# Intracellular metabolites of Staphylococcus aureus ATCC 13565 in mid-exponential growth (HILIC LC-MS, negative ion mode)

Staphylococcus aureus ATCC 13565 was grown in tryptic soy broth to mid-exponential phase and then exposed to 2% DMSO for 2 h as a vehicle control. The cells were washed in PBS and extracted with cold methanol. The polar intracellular metabolites were separated by hydrophilic interaction chromatography and detected by high-resolution mass spectrometry in negative ion mode.

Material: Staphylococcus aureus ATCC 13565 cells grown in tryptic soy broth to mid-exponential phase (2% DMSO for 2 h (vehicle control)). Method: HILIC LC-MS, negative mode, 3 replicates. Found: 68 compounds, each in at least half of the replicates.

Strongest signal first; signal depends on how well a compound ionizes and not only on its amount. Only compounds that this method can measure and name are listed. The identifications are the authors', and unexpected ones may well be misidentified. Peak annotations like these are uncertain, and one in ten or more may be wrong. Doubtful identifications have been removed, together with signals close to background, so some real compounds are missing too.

Adenine; Pentadecanoic acid; Glutamic acid; Palmitic acid; Stearic acid; Uracil; Aspartic acid; Ala-Ala; Pyroglutamic acid; Uridine; Lysine; Myristic acid; Orotic acid; Pseudouridine; Citric acid; Methionine; Lactic acid; Glycerol 3-phosphate; Leucine; Leu-Asn; Tyrosine; UDP-N-acetylmuramic acid; NAD+; Phenylalanine; UMP; Glucose; 5'-Deoxyadenosine; CMP; Xanthosine; Methionine sulfoxide.
AMP; UDP; Glutamine; Mannitol 1-phosphate; Malic acid; Acetyl-CoA; Valine; Ile-Thr; Dihydroorotic acid; Lys-Glu; dUMP; Pro-Gln; Tryptophan; ATP; UDP-N-acetylglucosamine; Xanthosine 5'-monophosphate; Ser-Thr; Carbamoylaspartic acid; Leu-Gln; Phosphoenolpyruvic acid; Deoxycytidine; Ribose 5-phosphate; CDP; Adenosine 3',5'-diphosphate; Ile-Asp; dTMP; 2-Phosphoglyceric acid; GMP; UTP; 2-Deoxyribose 5-phosphate.
Pro-Phe; UDP-glucose; Fructose 1,6-bisphosphate; dCDP; GTP; ADP-ribose; LPG 16:0; Adenylosuccinic acid.

The list is mostly nucleobases, nucleosides and nucleotides, amino acids and short peptides, and saturated fatty acids. It also holds peptidoglycan precursors such as UDP-N-acetylmuramic acid and UDP-N-acetylglucosamine, and pyrimidine intermediates including orotic, dihydroorotic and carbamoylaspartic acid. The odd-chain C15 fatty acid fits the branched-chain C15 lipids typical of S. aureus membranes, although this method cannot tell branched from straight-chain isomers.